Title: CL 76:12

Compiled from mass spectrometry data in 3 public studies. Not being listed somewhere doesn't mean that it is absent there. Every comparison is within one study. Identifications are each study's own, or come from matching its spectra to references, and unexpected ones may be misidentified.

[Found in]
skin fibroblasts (Homo sapiens); 1 study
esophageal squamous cell carcinoma cells (Homo sapiens); 1 study
gastrocnemius muscle (Mus musculus); 1 study